PC 16:1_18:1

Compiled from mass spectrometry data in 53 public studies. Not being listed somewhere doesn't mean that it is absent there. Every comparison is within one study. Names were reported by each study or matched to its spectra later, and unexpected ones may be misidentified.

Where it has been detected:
- blood serum (Homo sapiens)	3 studies
- blood serum (Mus musculus)	2 studies
- skin (Anas platyrhynchos)	1 study
- embryo (Anopheles gambiae)	1 study
- brain (Apis mellifera)	1 study
- cultured cells (Candida albicans)	1 study
- cultured cells (Candida glabrata)	1 study
- CHO-K1 GS cells (Cricetulus griseus)	1 study
- CHO-K1 cells (Cricetulus griseus)	1 study
- CHO-S cells (Cricetulus griseus)	1 study
- CHO DG44 cells (Cricetulus griseus)	1 study
- CHO-DXB11 cells (Cricetulus griseus)	1 study
- whole adult (Drosophila melanogaster)	1 study
- head (Drosophila melanogaster)	1 study
- whole body (Drosophila melanogaster)	1 study
- blood serum (Gallus gallus)	1 study
- HCT116 cells (Homo sapiens)	1 study
- HEK293T cells (Homo sapiens)	1 study
- colorectal tumor (Homo sapiens)	1 study
- blood plasma (Homo sapiens)	1 study
- LIM1215 cells (Homo sapiens)	1 study
- HEC-1-B cells (Homo sapiens)	1 study
- N/TERT-1 cells (Homo sapiens)	1 study
- 786-O xenograft tumor (Homo sapiens with Mus musculus)	1 study
- OVCAR-8 cells (Homo sapiens)	1 study
- 786-O cells (Homo sapiens)	1 study
- PANC-1 cells (Homo sapiens)	1 study
- SW1990 cells (Homo sapiens)	1 study
- breast cancer cell lines (Homo sapiens)	1 study
- brain (Mus musculus)	1 study
- EO771 cells (Mus musculus)	1 study
- cancer-associated adipocytes (Mus musculus)	1 study
- heart left ventricle (Mus musculus)	1 study
- skin wound (Mus musculus)	1 study
- spleen B cells (Mus musculus)	1 study
- blood plasma (Mus musculus)	1 study
- C2C12 cells (Mus musculus)	1 study
- milk (Mus musculus)	1 study
- liver tumor (Mus musculus)	1 study
- colorectal tumor (Mus musculus)	1 study
- liver (Mus musculus)	1 study
- lens fiber cells (Mus musculus)	1 study
- CD8-positive T cells (Mus musculus)	1 study
- heart (Mus musculus)	1 study
- bone marrow-derived megakaryocytes (Mus musculus)	1 study
- cerebral cortex (Mus musculus)	1 study
- macrophages (Mus musculus)	1 study
- retina (Mus musculus)	1 study
- blood serum (Mus musculus with Babesia microti)	1 study
- alveolar macrophages (Mus musculus)	1 study
- blood plasma (Ovis aries)	1 study
- skeletal muscle satellite cells (Ovis aries)	1 study
- cardiomyocytes (Rattus norvegicus)	1 study
- backfat (Sus scrofa)	1 study
- blood serum (Sus scrofa)	1 study
- blubber (Tursiops truncatus)	1 study

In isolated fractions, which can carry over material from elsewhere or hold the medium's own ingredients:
- flight muscle, mitochondria (Drosophila melanogaster)	1 study
- Huh7 cells, Golgi apparatus (Homo sapiens)	1 study
- brain, synaptic junctions (Mus musculus)	1 study

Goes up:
- constant light vs normal light, both on a Western diet — portal vein serum of mice with western diet-induced MASH — 2.9× (n=6)
- day 3 vs day 1 of megakaryocyte differentiation — megakaryocytes differentiated in culture with thrombopoietin from bone marrow cells of C57BL/6J mice — 8.1× (n=3)
- day 7 vs day 1 of megakaryocyte differentiation — megakaryocytes differentiated in culture with thrombopoietin from bone marrow cells of C57BL/6J mice — 7.4× (n=3)
- 48 h activation vs naive (0 h) — splenic CD8+ T cells from 8-week-old C57BL/6J mice, cultured in vitro — 2.7× (n=3)
- 96 h after activation vs naive (0 h) — splenic CD8+ T cells from 8-week-old C57BL/6J mice, cultured in vitro — 1.8× (n=3)
- ASN2 deletion vs wild type, both 3 h in DMEM — Candida glabrata cells incubated in DMEM — 1.8× (n=6)
- palmitoleic acid (5 µM, 2 days) vs DMSO — mouse EO771 breast cancer cells — 3.9× (n=3)
- Rhein hydrogel vs vehicle — biofilm-infected diabetic skin wound tissue of C57BL/6J mice — 2× (n=3)

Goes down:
- myocardial ischemia-reperfusion (infarct border zone) vs sham — left ventricular myocardium of male C57BL/6J mice — 3.5× (n=8)